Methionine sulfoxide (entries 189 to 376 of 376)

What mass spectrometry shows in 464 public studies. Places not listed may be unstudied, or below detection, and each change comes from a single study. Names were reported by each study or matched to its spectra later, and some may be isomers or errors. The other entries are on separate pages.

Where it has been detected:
- heart left ventricle (Mus musculus); 1 study
- feces (Mus musculus with Rhizopus microsporus); 1 study
- RAW264.7 cells (Mus musculus); 1 study
- jejunum (Mus musculus); 1 study
- medial prefrontal cortex (Mus musculus); 1 study
- tumor-associated macrophages (Mus musculus); 1 study
- frontal lobe (Mus musculus); 1 study
- 4T1 tumor (Mus musculus); 1 study
- MSIE cells (Mus musculus); 1 study
- feces (Mus musculus with Saccharomyces boulardii); 1 study
- intestine (Mus musculus); 1 study
- liver tumor (Mus musculus); 1 study
- CD4+ T cells (Mus musculus); 1 study
- colorectal tumor (Mus musculus); 1 study
- subcutaneous adipose tissue (Mus musculus); 1 study
- colonic contents (Mus musculus); 1 study
- gut contents (Mus musculus); 1 study
- intestinal contents (Mus musculus with Escherichia coli); 1 study
- stomach (Mus musculus); 1 study
- epididymal white adipose tissue (Mus musculus); 1 study
- skeletal muscle (Mus musculus); 1 study
- visceral white adipose tissue (Mus musculus); 1 study
- embryonic stem cells (Mus musculus); 1 study
- prostate (Mus musculus); 1 study
- placenta (Mus musculus); 1 study
- fetal serum (Mus musculus); 1 study
- embryonic fibroblasts (Mus musculus); 1 study
- peritoneal macrophages (Mus musculus); 1 study
- hematopoietic stem cells (Mus musculus); 1 study
- renal cortex (Mus musculus); 1 study
- renal medulla (Mus musculus); 1 study
- striatum (Mus musculus); 1 study
- bone marrow stromal cells (Mus musculus); 1 study
- bone marrow monocytes (Mus musculus); 1 study
- leaf (Nicotiana benthamiana); 1 study
- root (Nicotiana tabacum); 1 study
- cultured cells (Nostoc sp.); 1 study
- blood serum (Oreochromis niloticus); 1 study
- longissimus dorsi muscle (Oryctolagus cuniculus); 1 study
- abdominal aorta (Oryctolagus cuniculus); 1 study
- seedling shoot (Oryza sativa); 1 study
- blood plasma (Ovis aries); 1 study
- rumen fluid (Ovis aries); 1 study
- colonic contents (Ovis aries); 1 study
- feces (Ovis aries); 1 study
- feces (Panthera tigris altaica); 1 study
- rhizome (Paris fargesii); 1 study
- rhizome (Paris forrestii); 1 study
- rhizome (Paris polyphylla); 1 study
- rhizome (Paris polyphylla var. yunnanensis); 1 study
- mycelium (Penicillium italicum); 1 study
- leaf (Piper sarmentosum); 1 study
- flower (Piper sarmentosum); 1 study
- fruit (Piper sarmentosum); 1 study
- root (Piper sarmentosum); 1 study
- stem (Piper sarmentosum); 1 study
- hemolymph (Plagiodera versicolora); 1 study
- cultured cells (Prochlorococcus marinus); 1 study
- cultured cells (Pseudomonas aeruginosa); 1 study
- cultured cells (Pseudomonas umsongensis); 1 study
- blood plasma (Rattus norvegicus); 1 study
- esophagus (Rattus norvegicus); 1 study
- myocardium (Rattus norvegicus); 1 study
- intestinal contents (Rattus norvegicus); 1 study
- INS-1 cells (Rattus norvegicus); 1 study
- feces (Rattus norvegicus); 1 study
- NRK-49F cells (Rattus norvegicus); 1 study
- feces (Rhinolophus ferrumequinum); 1 study
- cultured cells (Saccharomyces cerevisiae); 1 study
- cultured cells (Salmonella enterica); 1 study
- intestine (Seriola dumerili); 1 study
- midgut (Sesamia inferens); 1 study
- liver (Silurus meridionalis); 1 study
- intestinal contents (Siniperca chuatsi); 1 study
- fruit (Solanum lycopersicum); 1 study
- tuber (Solanum tuberosum); 1 study
- leaf (Solanum tuberosum); 1 study
- shoot (Solanum tuberosum); 1 study
- cultured cells (Streptomyces virginiae); 1 study
- blood plasma (Sus scrofa); 1 study
- feces (Sus scrofa); 1 study
- Sertoli cells (Sus scrofa); 1 study
- cecal content (Sus scrofa); 1 study
- heart (Sus scrofa); 1 study
- jejunal contents (Sus scrofa); 1 study
- cultured cells (Synechococcus sp.); 1 study
- pupa (Telenomus remus); 1 study
- feces (Trachemys scripta elegans); 1 study
- cane (Vitis vinifera); 1 study
- leaf (Vitis vinifera); 1 study
- leaf (Zea mays); 1 study
- fermented mung bean sour liquid (microbial community with Vigna radiata); 1 study
- pasture forage (microbial community); 1 study
- hindgut (microbial community with Apis mellifera); 1 study
- rhizosphere soil (microbial community with Nicotiana tabacum); 1 study
- compost (microbial community with Agaricus bisporus); 1 study
- supragingival dental plaque (microbial community with Homo sapiens); 1 study

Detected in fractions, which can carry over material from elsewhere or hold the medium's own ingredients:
- cultured cells, culture medium (Enterococcus faecalis); 2 studies
- cultured cells, culture medium (Enterococcus faecium); 2 studies
- cultured cells, culture medium (Saccharomyces cerevisiae); 2 studies
- cultured cells, culture medium (Akkermansia muciniphila); 1 study
- cell suspension culture, soluble fraction (Arabidopsis thaliana); 1 study
- cultured cells, culture medium (Bifidobacterium longum); 1 study
- root exudates (Brassica rapa); 1 study
- duodenum, mucus (Camelus bactrianus); 1 study
- jejunum, mucus (Camelus bactrianus); 1 study
- ileum, mucus (Camelus bactrianus); 1 study
- cultured cells, extracellular vesicles (Coscinodiscus radiatus); 1 study
- flower, culture medium (Dendrobium officinale); 1 study
- cultured cells, culture medium (Escherichia coli); 1 study
- culture medium (Escherichia coli); 1 study
- blastocyst, culture medium (Homo sapiens); 1 study
- glioblastoma stem cells, culture medium (Homo sapiens); 1 study
- glioblastoma stem cells, culture medium (Homo sapiens with Rattus norvegicus); 1 study
- HepG2 cells, culture medium (Homo sapiens); 1 study
- HCE-T cells, culture medium (Homo sapiens); 1 study
- HepaRG cells, culture medium (Homo sapiens); 1 study
- cultured cells, culture medium (Klebsiella aerogenes); 1 study
- cultured cells, culture medium (Limosilactobacillus fermentum); 1 study
- bone marrow, blood plasma (Macaca mulatta with Plasmodium knowlesi); 1 study
- cultured cells, culture medium (Morganella morganii); 1 study
- MSIE cells, culture medium (Mus musculus); 1 study
- feces, supernatant (Mus musculus); 1 study
- cultured cells, culture medium (Myxococcus xanthus); 1 study
- cultured cells, culture medium (Proteus mirabilis); 1 study
- cultured cells, culture medium (Providencia stuartii); 1 study
- cultured cells, culture medium (Pseudarthrobacter oxydans); 1 study
- brain organoids, culture medium (Rattus norvegicus); 1 study
- cultured cells, culture medium (Rhizopus microsporus); 1 study
- cultured cells, culture medium (Saccharomyces cerevisiae with Weissella confusa); 1 study
- cultured cells, culture medium (Staphylococcus aureus); 1 study
- cultured cells, culture medium (Staphylococcus epidermidis); 1 study
- cultured cells, culture medium (Staphylococcus saprophyticus); 1 study
- cultured cells, culture medium (Streptomyces sp. HU2014); 1 study
- cultured cells, culture medium (Trypanosoma congolense); 1 study
- culture medium (Trypanosoma congolense); 1 study
- cultured cells, culture medium (Weissella confusa); 1 study
- cultured cells, culture medium (microbial community); 1 study
- gut microbiome culture, culture medium (microbial community); 1 study

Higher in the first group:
- transplant recipients without GvHD (day 90) vs healthy sibling donors [EDTA blood plasma of adults]: 1.8-fold (n=31)
- transplant recipients at acute GvHD onset vs healthy sibling donors [EDTA blood plasma of adults]: 2.9-fold (n=12)
- 50 g whey protein vs water drink, 60 min after drinking [blood plasma of overweight women with prediabetes]: 2.9-fold (n=24)
- 50 g whey protein vs water drink, 120 min after drinking [blood plasma of overweight women with prediabetes]: 3.3-fold (n=23)
- 60 min after 50 g whey protein vs fasted baseline [blood plasma of overweight women with prediabetes]: 2.1-fold (n=24)
- hyperinsulinaemic androgen excess vs healthy [blood serum of adolescent girls]: 1.6-fold (n=12)
- DSS-induced colitis vs healthy control [colon tissue of male C57BL/6 mice]: 2.9-fold (n=6)
- pvdA deletion vs wild type, both grown with 2.0 mg/L cadmium [cells of Pseudomonas umsongensis strain CR14]: 1.6-fold (n=6)
- 0.2 µM DZNep (4 days) vs DMSO [human erythroblasts differentiated in culture from cord blood CD34+ cells]: 4.8-fold (n=3)
- 12 months vs 6 months, vaginally delivered non-allergic infants [feces of human infants at risk of allergy]: 1.7-fold (n=39)
- cefaclor exposure vs no antibiotic [feces of male C57BL/6J mice]: 1.5-fold (n=10)
- 6 h vs 1 h of fermentation [mung bean sour liquid, a traditionally fermented food]: 1.6-fold (n=6)
- 12 h vs 1 h of fermentation [mung bean sour liquid, a traditionally fermented food]: 3-fold (n=6)
- 24 h vs 1 h of fermentation [mung bean sour liquid, a traditionally fermented food]: 6.6-fold (n=6)
- redeye mutant vs iso31 control [heads of mixed-sex adult Drosophila melanogaster on the iso31 background]: 2.2-fold (n=5)
- Rosenbergiella nectarea mono-colonization vs germ-free [hemolymph of third-instar Plagiodera versicolora larvae]: 1.6-fold (n=3)
- virulent Psm ES4326 vs mock infiltration (48 h), local leaves [infiltrated local rosette leaves of 4-5-week-old Arabidopsis thaliana Col-0 plants]: 1.7-fold (n=6)
- cultivar Hopi Red Dye vs Golden Giant [leaves of 2-month-old greenhouse-grown Amaranthus cruentus plants]: 1.7-fold (n=3)
- freezing at -4 °C vs 8 °C, Fujian cultivar [leaves of Kandelia obovata seedlings]: 2.2-fold (n=6)
- high-fat diet vs standard diet, NQO1 transgenic [liver of adult male C57BL/6J mice]: 1.7-fold (n=5)
- LPS-induced acute lung injury vs PBS [lung tissue of mice]: 1.9-fold (n=10)
- KMT9α siRNA knockdown vs control siRNA (72 h) [human PC-3M prostate cancer cells]: 2.9-fold (n=6)
- Hi-MYC vs wild type, both on control diet [dorsolateral prostate lobes of 24-week-old FVB mice]: 5.1-fold (n=6)
- Hi-MYC vs wild type, both on high-fat diet [dorsolateral prostate lobes of 24-week-old FVB mice]: 5.4-fold (n=6)
- cycloleucine (40 mM, 36 h) vs untreated [porcine Sertoli cells in culture]: 1.9-fold (n=4)
- chronic venous ulcer edge vs unwounded skin [skin biopsies from the lower leg of older human adults]: 1.7-fold (n=9)

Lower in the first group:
- Newcastle disease virus infection (MOI 3, 24 h) vs mock [human A549 lung carcinoma cells]: 1.6-fold (n=5)
- balloon-injury atherosclerosis vs sham operation [abdominal aorta of New Zealand white rabbits]: 2.4-fold (n=6)
- 10 µM cadmium chloride (48 h) vs untreated [human adipocytes differentiated in vitro from adipose-derived mesenchymal stem cells]: 1.6-fold (n=6)
- 1 week of wheel-running exercise vs sedentary [blood plasma of C57BL/6 mice]: 3.7-fold (n=3)
- high-fat diet vs control diet, both wild type [blood serum of 24-week-old FVB mice]: 1.9-fold (n=6)
- calorie restriction in two meals (fasted overnight) vs ad libitum feeding (not fasted) [blood serum of 87-week-old female C57BL/6J mice]: 1.6-fold (n=8)
- Coxsackievirus A6 infection (3 dpi) vs uninfected [brain of ICR mice]: 1.6-fold (n=6)
- Coxsackievirus A6 infection (5 dpi) vs uninfected [brain of ICR mice]: 2.1-fold (n=6)
- 6400 µmol/L uric acid (48 h) vs plain MRS medium [conditioned MRS culture medium of Limosilactobacillus fermentum strain M5e grown anaerobically]: 2.5-fold (n=3)
- old vs young cells, both in control medium for 3 days [cells of the diatom Coscinodiscus radiatus RCC 7277 (intracellular metabolites)]: 1.6-fold (n=5)
- Mameliella sp. CS4 filtrate vs control medium, young cells [cells of the diatom Coscinodiscus radiatus RCC 7277 (intracellular metabolites)]: 2-fold (n=5)
- Mameliella sp. CS4 filtrate vs control medium, old cells [cells of the diatom Coscinodiscus radiatus RCC 7277 (intracellular metabolites)]: 2.4-fold (n=5)
- Fu brick tea polysaccharides vs untreated, both with DSS-induced colitis [feces of C57BL/6J mice]: 2.4-fold (n=5)
- functional constipation vs healthy [feces of adults]: 2.7-fold (n=21)
- anemia of chronic renal failure vs healthy controls [feces of adults]: 1.9-fold (n=20)
- antibiotic treatment vs untreated [feces of female C57BL/6J mice]: 1.9-fold (n=8)
- high sugar diet (7 days) vs control diet, both refed with glucose [heads of adult male Drosophila melanogaster (w1118CS)]: 2.1-fold (n=5)
- 72 h vs 0 h of medium conditioning by cells [culture medium of human HepG2 cells]: 3.8-fold (n=3, technical repeats)
- esca scorched leaves vs healthy vines [leaves of field-grown Vitis vinifera 'Malvasia Fina' vines]: 1.6-fold (n=6)
- postnatal day 56 vs postnatal day 21, vehicle-treated [liver of C57BL/6 mice]: 1.5-fold (n=6)
- M1 polarization with LPS ± IFN-γ (12 h) vs unpolarized [thioglycolate-elicited peritoneal macrophages of mice, adherence-purified in culture]: 1.7-fold (n=6)
- M1 polarization with LPS ± IFN-γ (12 h) vs unpolarized, both after GABA [thioglycolate-elicited peritoneal macrophages of mice, adherence-purified in culture]: 1.7-fold (n=6)

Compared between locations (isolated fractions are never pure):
- renal medulla vs renal cortex, wild type [Mus musculus]: 4-fold lower (n=11)